## Metabolite changes after IACS-010759 in an IACS-resistant ER+ breast cancer bone-metastasis xenograft

A patient-derived xenograft of an oestrogen-receptor-positive breast cancer bone metastasis, grown in nude mice, was treated orally with IACS-010759 or left untreated, and tumours were profiled by untargeted LC-MS/MS. IACS-010759 blocks complex I of the mitochondrial electron transport chain, the entry point for NADH into oxidative phosphorylation. This model kept growing under the drug.

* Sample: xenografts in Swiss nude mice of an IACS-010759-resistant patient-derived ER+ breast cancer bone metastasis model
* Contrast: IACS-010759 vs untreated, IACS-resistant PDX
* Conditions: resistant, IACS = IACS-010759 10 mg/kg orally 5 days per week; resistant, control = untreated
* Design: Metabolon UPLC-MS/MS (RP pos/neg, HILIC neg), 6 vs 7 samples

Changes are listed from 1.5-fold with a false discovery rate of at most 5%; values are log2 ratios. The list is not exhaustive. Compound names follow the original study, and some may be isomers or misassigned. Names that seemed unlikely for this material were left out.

Of 730 compounds compared, 2 were higher and 6 lower in “resistant, IACS” than in “resistant, control”.

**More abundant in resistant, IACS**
name,log2_ratio,q
"2,3-Dihydroxy-2-methylbutanoic acid",+1.6,0.03
2-Hydroxybutyric acid or 2-Hydroxyisobutyric acid,+1.0,0.005

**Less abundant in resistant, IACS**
name,log2_ratio,q
Carbamoylaspartic acid,-2.9,0.02
3-Hydroxyisovaleric acid,-1.6,0.005
3-Aminoisobutyric acid,-1.1,0.02
Lyxonic acid,-0.9,0.04
Aspartic acid,-0.9,0.02
CAR 5:0,-0.8,0.02

Few metabolites moved in this drug-resistant tumour. Carbamoylaspartate, an early intermediate of pyrimidine synthesis, fell most strongly, and aspartate was also lower. 2,3-Dihydroxy-2-methylbutanoate rose.